## Untargeted positive-mode metabolite profile of serum from healthy adults

Fasting serum from healthy adult volunteers at a Chinese hospital was analysed by untargeted liquid chromatography–mass spectrometry in positive ionization mode, as controls for a study of reflux esophagitis. Compounds were annotated by matching accurate mass and fragment spectra to reference libraries, so identities are putative.

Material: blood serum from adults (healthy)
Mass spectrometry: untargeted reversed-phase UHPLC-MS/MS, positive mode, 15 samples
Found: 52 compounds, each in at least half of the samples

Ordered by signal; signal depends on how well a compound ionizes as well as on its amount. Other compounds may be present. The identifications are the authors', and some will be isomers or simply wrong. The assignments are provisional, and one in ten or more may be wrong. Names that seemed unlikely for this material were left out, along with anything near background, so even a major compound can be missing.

1. Phenylalanine
2. Valine
3. Carnitine
4. Proline
5. Betaine
6. Arginine
7. Glutamine
8. Methionine sulfoxide
9. Choline
10. Creatine
11. Pyroglutamic acid
12. Pipecolic acid
13. Lysine
14. Stachydrine
15. Caffeine
16. Paraxanthine
17. Threonine
18. Kynurenine
19. Methionine
20. Inosine
21. 3-Hydroxy-3-methylglutaric acid
22. Indoleacrylic acid
23. Indole-3-acetic acid
24. Cortisol
25. Citrulline
26. Theobromine
27. gamma-Glu-Leu
28. Biliverdin
29. Asp-Phe
30. 5-Hydroxyindoleacetic acid
31. Histidine
32. Acetoacetic acid
33. Homoarginine
34. Cortisone
35. Pro-Leu
36. Ala-Leu
37. Ornithine
38. gamma-Glu-Tyr
39. Aspartic acid
40. 3-Hydroxyisovaleric acid
41. Acetaminophen
42. N-Acetylornithine
43. Sphingosine
44. 25-Hydroxyvitamin D3
45. 7-Methylxanthine
46. Nicotinuric acid
47. Oleoyl ethanolamide
48. Riboflavin
49. Azelaic acid
50. Cotinine
51. 1-Methylguanine
52. Glycolithocholic acid

Amino acids (phenylalanine, valine, proline, arginine, glutamine) dominate alongside carnitine, betaine and choline. Dietary and exposure markers are visible: caffeine with its metabolites paraxanthine and theobromine, the nicotine metabolite cotinine, and acetaminophen, which vary between individuals with coffee, smoking and medication habits.